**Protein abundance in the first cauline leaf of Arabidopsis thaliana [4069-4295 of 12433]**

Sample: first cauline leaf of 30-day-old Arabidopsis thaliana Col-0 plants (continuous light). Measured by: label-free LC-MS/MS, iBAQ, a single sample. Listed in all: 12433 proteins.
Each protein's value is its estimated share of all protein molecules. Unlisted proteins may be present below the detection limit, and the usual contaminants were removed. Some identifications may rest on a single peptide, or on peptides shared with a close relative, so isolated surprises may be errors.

TRS120 – Trafficking protein particle complex II-specific subunit 120 homolog [15 ppm]
HGL1 [15 ppm]
TRM9 – tRNA (carboxymethyluridine(34)-5-O)-methyltransferase [15 ppm]
At1g65900 – Plant/protein [15 ppm]
At3g52155 – Uncharacterized protein At3g52155, chloroplastic [15 ppm]
MTV1 – Protein MODIFIED TRANSPORT TO THE VACUOLE 1 [15 ppm]
At4g38930 – Ubiquitin fusion degradation UFD1 family protein [15 ppm]
NAS3 – Nicotianamine synthase 3 [15 ppm]
VAC14 – Protein VAC14 homolog [15 ppm]
BZIP63 – Basic leucine zipper 63 [15 ppm]
At4g14360 – Probable methyltransferase PMT3 [15 ppm]
PXG4 – Probable peroxygenase 4 [15 ppm]
At1g19960 – T20H2.25 protein [15 ppm]
COR15B – Protein COLD-REGULATED 15B, chloroplastic [15 ppm]
SBT2.6 – Subtilisin-like protease SBT2.6 [15 ppm]
GAE1 – UDP-glucuronate 4-epimerase 1 [15 ppm]
FKBP20-1 – Peptidyl-prolyl cis-trans isomerase FKBP20-1 [15 ppm]
At1g69250 – Uncharacterized protein [15 ppm]
WCRKC2 – Thioredoxin-like 3-2, chloroplastic [15 ppm]
At1g21630 – Calcium-binding EF hand family protein [15 ppm]
HOL3 – Probable thiol methyltransferase 2 [15 ppm]
SKIP – SNW/SKI-interacting protein [15 ppm]
At1g48110 – Uncharacterized protein At1g48110 [15 ppm]
DGK7 – Diacylglycerol kinase 7 [15 ppm]
At2g29290 – Tropinone reductase homolog At2g29290 [15 ppm]
At2g35790 – (thale cress) hypothetical protein [15 ppm]
TTM3 – Triphosphate tunnel metalloenzyme 3 [15 ppm]
AT5G08580 [15 ppm]
MKK5 – Mitogen-activated protein kinase kinase 5 [15 ppm]
At1g02150 – Pentatricopeptide repeat-containing protein At1g02150 [15 ppm]
At2g38710 – Uncharacterized protein At2g38710 [15 ppm]
HIPL1 – HIPL1 protein [15 ppm]
At1g67680 – Signal recognition particle subunit SRP72 [15 ppm]
VHA-E3 – V-type proton ATPase subunit E3 [15 ppm]
At5g53860 – Uncharacterized protein At5g53860 [15 ppm]
FDH – 3-ketoacyl-CoA synthase 10 [15 ppm]
AIG2LC – AIG2-like protein C [15 ppm]
TPS8 – Probable alpha,alpha-trehalose-phosphate synthase [UDP-forming] 8 [15 ppm]
AT3G57220 [15 ppm]
At3g59500 – Integral membrane HRF1 family protein [15 ppm]
At4g11410 – NAD(P)-binding Rossmann-fold superfamily protein [15 ppm]
U1A – U1 small nuclear ribonucleoprotein A [15 ppm]
XXT2 – Xyloglucan 6-xylosyltransferase 2 [15 ppm]
At3g52570 – AT3g52570/F22O6_50 [15 ppm]
At5g52410 – Oxidoreductase/transition metal ion-binding protein [15 ppm]
HMGB3 – High mobility group B protein 3 [15 ppm]
At3g52610 – GATA zinc finger protein [15 ppm]
FACE1 – CAAX prenyl protease 1 homolog [15 ppm]
EC1.4 – Egg cell-secreted protein 1.4 [15 ppm]
SCPL50 – Serine carboxypeptidase-like 50 [15 ppm]
PYG7 – Tetratricopeptide repeat domain-containing protein PYG7, chloroplastic [15 ppm]
AT3G17750 [15 ppm]
PTAC2 – Pentatricopeptide repeat-containing protein At1g74850, chloroplastic [15 ppm]
At5g16730 – WEB family protein At5g16730, chloroplastic [15 ppm]
At1g02080 – Uncharacterized protein At1g02080 [15 ppm]
PP2A2 – Serine/threonine-protein phosphatase PP2A-2 catalytic subunit [15 ppm]
At1g58280 – Phosphoglycerate mutase-like protein 2 [15 ppm]
SFP1 – Sugar transporter ERD6-like 17 [15 ppm]
At2g35800 – EF-hand domain-containing protein [15 ppm]
POT13 – Potassium transporter 13 [15 ppm]
EMB1687 – Probable ribonuclease P/MRP protein subunit POP5 [15 ppm]
At3g62010 – Metal ion-binding protein [15 ppm]
UBC3 – Ubiquitin-conjugating enzyme E2 3 [15 ppm]
At5g65685 – starch synthase [15 ppm]
At1g48210 – Protein kinase superfamily protein [15 ppm]
At1g07080 – At1g07080/F10K1_15 [15 ppm]
At3g03070 – NADH dehydrogenase [ubiquinone] iron-sulfur protein 6, mitochondrial [15 ppm]
TIM13 – Mitochondrial import inner membrane translocase subunit TIM13 [15 ppm]
At1g07990 – Uncharacterized protein At1g07990 [15 ppm]
TFCB – Tubulin-folding cofactor B [15 ppm]
VPS18 – Vacuolar sorting protein 18 [15 ppm]
ENODL5 – Early nodulin-like protein 5 [15 ppm]
At1g26460 – Pentatricopeptide repeat-containing protein At1g26460, mitochondrial [15 ppm]
At4g02290 – Endoglucanase 17 [15 ppm]
MCTP6 – Multiple C2 domain and transmembrane region protein 6 [15 ppm]
SH3P1 – SH3 domain-containing protein 1 [15 ppm]
At1g22410 – Phospho-2-dehydro-3-deoxyheptonate aldolase [15 ppm]
LPPE1 – Lipid phosphate phosphatase epsilon 1, chloroplastic [15 ppm]
At3g53650 – Histone H2B.8 [15 ppm]
AT1G34350 [15 ppm]
DUT – Deoxyuridine 5'-triphosphate nucleotidohydrolase [15 ppm]
At1g80940 – F23A5.30 protein [15 ppm]
RFS6 – Probable galactinol--sucrose galactosyltransferase 6 [15 ppm]
CSI1 – Protein CELLULOSE SYNTHASE INTERACTIVE 1 [15 ppm]
CYP71B23 – Cytochrome P450 71B23 [15 ppm]
At5g14450 – GDSL esterase/lipase At5g14450 [15 ppm]
At2g30880 – Uncharacterized protein At2g30880 [15 ppm]
GPA1 – Guanine nucleotide-binding protein alpha-1 subunit [15 ppm]
AAO2 – Indole-3-acetaldehyde oxidase [15 ppm]
CERK1 – Chitin elicitor receptor kinase 1 [15 ppm]
RPS5B – Small ribosomal subunit protein uS7y [15 ppm]
At3g25805 – Transmembrane protein [15 ppm]
RABA5C – Ras-related protein RABA5c [15 ppm]
RLP23 – Receptor like protein 23 [15 ppm]
SNAP33 – SNAP25 homologous protein SNAP33 [15 ppm]
VPS35A – Vacuolar protein sorting-associated protein 35A [15 ppm]
CKA3 – Casein kinase II subunit alpha-3 [15 ppm]
VPS45 – Vacuolar protein sorting-associated protein 45 homolog [15 ppm]
At1g67750 – Probable pectate lyase 5 [15 ppm]
AGD7 – ADP-ribosylation factor GTPase-activating protein AGD7 [14 ppm]
At1g26690 – Transmembrane emp24 domain-containing protein p24delta9 [14 ppm]
PER53 – Peroxidase 53 [14 ppm]
ABCI10 – ABC transporter I family member 10 [14 ppm]
S-ACP-DES5 – Stearoyl-[acyl-carrier-protein] 9-desaturase 5, chloroplastic [14 ppm]
At4g10050 – Protein phosphatase methylesterase 1 [14 ppm]
FPGS3 – Folylpolyglutamate synthase [14 ppm]
At2g22805 – Putative defensin-like protein 189 [14 ppm]
RH21 – DEAD-box ATP-dependent RNA helicase 21 [14 ppm]
PDX12 – Pyridoxal 5'-phosphate synthase-like subunit PDX1.2 [14 ppm]
CCaP1 – Cytosolic calcium-binding protein 1 [14 ppm]
At3g12010 – C18orf8 [14 ppm]
PURU1 – Formyltetrahydrofolate deformylase 1, mitochondrial [14 ppm]
PRMT14 – Probable histone-arginine methyltransferase 1.4 [14 ppm]
UGD4 – UDP-glucose 6-dehydrogenase 4 [14 ppm]
NADK3 – NADH kinase [14 ppm]
At4g23500 – Pectin lyase-like superfamily protein [14 ppm]
At1g04290 – (thale cress) hypothetical protein [14 ppm]
ARO2 [14 ppm]
At4g28100 – Uncharacterized GPI-anchored protein At4g28100 [14 ppm]
At3g15410 – Leucine-rich repeat (LRR) family protein [14 ppm]
At2g44560 – Endoglucanase 14 [14 ppm]
VPS41 – Vacuolar protein sorting-associated protein 41 homolog [14 ppm]
RABF2A – Ras-related protein RABF2a [14 ppm]
GNTI – Alpha-1,3-mannosyl-glycoprotein 2-beta-N-acetylglucosaminyltransferase [14 ppm]
FTSH9 – ATP-dependent zinc metalloprotease FTSH 9, chloroplastic [14 ppm]
At2g32450 – Uncharacterized TPR repeat-containing protein At2g32450 [14 ppm]
At3g46220 – E3 UFM1-protein ligase 1 homolog [14 ppm]
At1g36730 – Probable eukaryotic translation initiation factor 5-1 [14 ppm]
HSR4 – Protein HYPER-SENSITIVITY-RELATED 4 [14 ppm]
HCC1 – Protein SCO1 homolog 1, mitochondrial [14 ppm]
At1g56423 – Uncharacterized protein [14 ppm]
CLC-C – Chloride channel protein CLC-c [14 ppm]
At1g47840 – Hexokinase-like 1 protein [14 ppm]
At3g06035 – Uncharacterized GPI-anchored protein At3g06035 [14 ppm]
AT4G15020 [14 ppm]
GAUT9 – Probable galacturonosyltransferase 9 [14 ppm]
DGAT2 – Diacylglycerol O-acyltransferase 2 [14 ppm]
At3g51130 – PHAF1 protein At3g51130 [14 ppm]
At3g16220 – Uncharacterized protein At3g16220 [14 ppm]
TRZ2 – tRNase Z TRZ2, chloroplastic [14 ppm]
TRI – Tropinone reductase homolog At2g29330 [14 ppm]
At5g34940 – Heparanase-like protein 3 [14 ppm]
At3g19800 – Large ribosomal RNA subunit accumulation protein YCED homolog 2, chloroplastic [14 ppm]
At5g49540 – ER membrane protein complex subunit 6 [14 ppm]
NIT4 – Bifunctional nitrilase/nitrile hydratase NIT4 [14 ppm]
AAP1 – Amino acid permease 1 [14 ppm]
AT4G17140 [14 ppm]
At5g01200 – (thale cress) hypothetical protein [14 ppm]
CSN4 – COP9 signalosome complex subunit 4 [14 ppm]
PVA22 – Vesicle-associated protein 2-2 [14 ppm]
RPL24A – Large ribosomal subunit protein eL24z [14 ppm]
PCO3 – Plant cysteine oxidase 3 [14 ppm]
PDAT2 – Putative phospholipid:diacylglycerol acyltransferase 2 [14 ppm]
At4g17370 – Oxidoreductase family protein [14 ppm]
UGT86A1 – UDP-glycosyltransferase 86A1 [14 ppm]
GID8 – Protein GID8 homolog [14 ppm]
At3g55430 – glucan endo-1,3-beta-D-glucosidase [14 ppm]
At1g14010 – Transmembrane emp24 domain-containing protein p24delta7 [14 ppm]
At4g24730 – Manganese-dependent ADP-ribose/CDP-alcohol diphosphatase [14 ppm]
B'GAMMA – Serine/threonine protein phosphatase 2A 59 kDa regulatory subunit B' gamma isoform [14 ppm]
At5g28740 – Uncharacterized protein [14 ppm]
SYNC2 – Asparagine--tRNA ligase, cytoplasmic 2 [14 ppm]
HMT3 – Homocysteine S-methyltransferase 3 [14 ppm]
BOLA1 – Protein BOLA1, chloroplastic [14 ppm]
NPF2.11 – Protein NRT1/ PTR FAMILY 2.11 [14 ppm]
CAD8 – Cinnamyl alcohol dehydrogenase 8 [14 ppm]
At2g38610 – KH domain-containing protein At2g38610 [14 ppm]
ICDH – Peroxisomal isocitrate dehydrogenase [NADP] [14 ppm]
At1g09920 – TRAF-type domain-containing protein [14 ppm]
AT5G40490 [14 ppm]
RPN1B – 26S proteasome non-ATPase regulatory subunit 2 homolog B [14 ppm]
ITPK4 – Inositol 1,3,4-trisphosphate 5/6-kinase 4 [14 ppm]
RPL10AC – Large ribosomal subunit protein uL1x [14 ppm]
HISN5A – Imidazoleglycerol-phosphate dehydratase 1, chloroplastic [14 ppm]
PAT24 – Protein S-acyltransferase 24 [14 ppm]
SMB [14 ppm]
At3g07790 – (thale cress) hypothetical protein [14 ppm]
TKL-2 – Transketolase-2, chloroplastic [14 ppm]
CSN8 – COP9 signalosome complex subunit 8 [14 ppm]
CBL3 – Calcineurin B-like protein 3 [14 ppm]
FRO7 – Ferric reduction oxidase 7, chloroplastic [14 ppm]
At1g56145 – non-specific serine/threonine protein kinase [14 ppm]
TIP41L – TIP41-like protein [14 ppm]
FLA12 – Fasciclin-like arabinogalactan protein 12 [14 ppm]
At4g33640 – Costars family protein At4g33640 [14 ppm]
At1g25420 – Uncharacterized protein At1g25420 [14 ppm]
SSRP1 – FACT complex subunit SSRP1 [14 ppm]
PPH – Pheophytinase, chloroplastic [14 ppm]
RABA1D – Ras-related protein RABA1d [14 ppm]
AT5G51400 [14 ppm]
At3g45740 – Hydrolase family protein / HAD-superfamily protein [14 ppm]
NUP58 – Nuclear pore complex protein NUP58 [14 ppm]
AT1G45688 [14 ppm]
ChiC – Class V chitinase [14 ppm]
RICE2 – Protein RISC-INTERACTING CLEARING 3'-5' EXORIBONUCLEASE 2 [14 ppm]
At1g32160 – At1g32160/F3C3_6 [14 ppm]
TMK3 – Receptor-like kinase TMK3 [14 ppm]
PAD4 – Lipase-like PAD4 [14 ppm]
VSR7 – Vacuolar-sorting receptor 7 [14 ppm]
DGS1 – Protein DGS1, mitochondrial [14 ppm]
At2g44230 – At2g44230/F4I1.4 [14 ppm]
At5g03660 – Uncharacterized protein [14 ppm]
COAD – Phosphopantetheine adenylyltransferase [14 ppm]
AT1G64370 [14 ppm]
At5g64030 – Probable methyltransferase PMT26 [14 ppm]
At3g63000 – NPL4-like protein 1 [14 ppm]
FHIT – Bifunctional bis(5'-adenosyl)-triphosphatase/adenylylsulfatase FHIT [14 ppm]
SAT3 – Serine acetyltransferase 3, mitochondrial [14 ppm]
At5g07860 – HXXXD-type acyl-transferase family protein [14 ppm]
HDA2 – Histone deacetylase 2 [14 ppm]
NANA – Aspartic proteinase NANA, chloroplast [14 ppm]
FYPP1 – Phytochrome-associated serine/threonine-protein phosphatase 1 [14 ppm]
At5g11580 – Regulator of chromosome condensation (RCC1) family protein [14 ppm]
PAE9 – Pectin acetylesterase 9 [14 ppm]
XI-K – Myosin-17 [14 ppm]
At5g65950 – Uncharacterized protein At5g65950 [14 ppm]
SPT6 – Transcription elongation factor SPT6 homolog [14 ppm]
U2AF35B – Splicing factor U2af small subunit B [14 ppm]
AT5G51410 [14 ppm]
IPK – Isopentenyl phosphate kinase [14 ppm]
COX6A – Cytochrome c oxidase subunit 6a, mitochondrial [14 ppm]
AHL14 – AT-hook motif nuclear-localized protein 14 [14 ppm]
PSAH2 – Photosystem I reaction center subunit VI-2, chloroplastic [14 ppm]
PER21 – Peroxidase 21 [14 ppm]
At3g22120 – Hydrophobic seed protein domain-containing protein [14 ppm]
SEC23D – Protein transport protein SEC23 D [14 ppm]
MAN6 – Mannan endo-1,4-beta-mannosidase 6 [14 ppm]